SM 36:2

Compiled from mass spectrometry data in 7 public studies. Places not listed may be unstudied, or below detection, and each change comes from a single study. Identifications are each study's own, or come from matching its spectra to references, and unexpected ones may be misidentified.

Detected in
blood plasma (Homo sapiens); 2 studies
whole body (Anopheles coluzzii with Plasmodium falciparum); 1 study
colorectal cancer organoids (Homo sapiens); 1 study
blood serum (Homo sapiens); 1 study
blood plasma (Mus musculus); 1 study

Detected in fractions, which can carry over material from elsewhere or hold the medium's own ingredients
brain, synaptic junctions (Mus musculus); 1 study